**DG 16:0_18:3**

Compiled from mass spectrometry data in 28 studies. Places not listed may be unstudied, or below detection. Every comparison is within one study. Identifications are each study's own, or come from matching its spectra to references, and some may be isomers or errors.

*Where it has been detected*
• liver (Mus musculus)  3 studies
• feces (Mus musculus)  3 studies
• seed (Arabidopsis thaliana)  1 study
• root (Arabidopsis thaliana)  1 study
• shoot (Arabidopsis thaliana)  1 study
• wing (Bombyx mori)  1 study
• leaf (Brassica rapa)  1 study
• pericarp (Capsicum annuum)  1 study
• seed (Capsicum annuum)  1 study
• placenta (Capsicum annuum)  1 study
• calyx (Capsicum annuum)  1 study
• fruit stalk (Capsicum annuum)  1 study
• leaf (Chimonobambusa quadrangularis)  1 study
• seed (Coffea arabica)  1 study
• root (Fragaria x ananassa)  1 study
• breast milk (Homo sapiens)  1 study
• blood plasma (Homo sapiens)  1 study
• seed (Medicago truncatula)  1 study
• blood serum (Mus musculus)  1 study
• EO771 cells (Mus musculus)  1 study
• milk (Mus musculus)  1 study
• blood plasma (Mus musculus)  1 study
• epididymal white adipose tissue (Mus musculus)  1 study
• skeletal muscle (Mus musculus)  1 study
• visceral white adipose tissue (Mus musculus)  1 study
• leaf (Nicotiana tabacum)  1 study
• pod (Phaseolus vulgaris)  1 study
• backfat (Sus scrofa)  1 study
• berry (Vitis vinifera)  1 study
• leaf (Zea mays)  1 study
• lake water (microbial community)  1 study

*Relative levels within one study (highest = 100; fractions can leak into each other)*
• Capsicum annuum: placenta 100, seed 48, fruit stalk 36, pericarp 19, down to calyx 18

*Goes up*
• transplant recipients at acute GvHD onset vs healthy sibling donors [EDTA blood plasma of adults]: 1.5-fold (n=12)
• DSS-induced colitis vs healthy [feces of mice]: 10-fold (n=9)
• noon (12:00) vs night (2:00) sampling [planktonic microbiome from Lake Taihu surface water collected on 0.7 µm glass-fibre filters]: 2.3-fold (n=4)
• noon (12:00) vs night (2:00) sampling [phytoplankton from Lake Taihu surface water collected with a 20 µm net]: 2.5-fold (n=4)

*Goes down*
• palmitoleic acid (5 µM, 2 days) vs DMSO [mouse EO771 breast cancer cells]: 2.1-fold (n=3)
• 30% inulin fiber diet vs regular diet [liver of young male C57BL/6J mice]: 1.7-fold (n=5)
• high-fat diet vs standard diet, wild type [skeletal muscle of adult male C57BL/6J mice]: 2-fold (n=5)
• high-fat diet vs standard diet, NQO1 transgenic [skeletal muscle of adult male C57BL/6J mice]: 2.6-fold (n=5)
• ApoD2 knockout vs wild type [wings of Bombyx mori pupae at stage P3]: 1.5-fold (n=4)

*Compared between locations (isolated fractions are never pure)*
• placenta vs pericarp [Capsicum annuum]: 3.4-fold higher (n=3)